## Metabolites detected in second-year stems of Vitex negundo by positive-mode LC-MS/MS

Vitex negundo, the five-leaved chaste tree, is a medicinal shrub of the mint family (Lamiaceae), formerly placed in the verbena family. Short segments were cut from the middle of second-year stems of field-grown plants in midsummer. They were extracted with cold methanol/acetonitrile/water and analysed by reversed-phase LC-MS/MS in positive ion mode. Compound names come from spectral library matching without authentic standards and should be read as putative.

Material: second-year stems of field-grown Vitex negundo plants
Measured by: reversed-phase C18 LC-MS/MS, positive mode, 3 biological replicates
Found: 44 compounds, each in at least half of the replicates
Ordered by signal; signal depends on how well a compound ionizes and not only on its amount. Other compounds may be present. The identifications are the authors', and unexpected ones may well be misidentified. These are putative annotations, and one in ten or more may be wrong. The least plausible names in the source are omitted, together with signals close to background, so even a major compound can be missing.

Choline
Vitamin E
Ursolic acid
MG 16:0
Oleanolic acid
Lutein
Campesterol
Glycerophosphocholine
Stigmasterol
12-Hydroxyjasmonic acid
MG 18:0
Arginine
9,12,13-Trihydroxy-15-octadecenoic acid
LPC 18:0
MG 18:1
DG 16:0_18:1
LPC 18:1
4',5,7-Trihydroxy-3,6-dimethoxyflavone
Betaine
Sucrose
3-O-p-Coumaroylquinic acid
Di-p-coumaroylputrescine
Luteolin 7-glucoside
LPC 18:3
5'-Methylthioadenosine
Chrysoeriol
Isoleucine
Uracil
Loliolide
LPE 16:0
Guanine
Methionine
Nicotinamide
Proline
Quercetin
Flavone C-dihexoside
Isoquercitrin
Glucose 6-phosphate
Aspartic acid
Fructose
Tyrosine
Cytidine
Adenosine
N-Acetylputrescine

Choline, tocopherol (vitamin E), the pentacyclic triterpene acid ursolic acid, MG 16:0 and oleanolic acid give the strongest signals, followed by lutein, the phytosterols campesterol and stigmasterol, and further monoacylglycerols. Signal intensity depends on how readily each compound ionizes, so the ranking is not a direct measure of amount. Green bark on older stems can account for photosynthetic pigments such as lutein.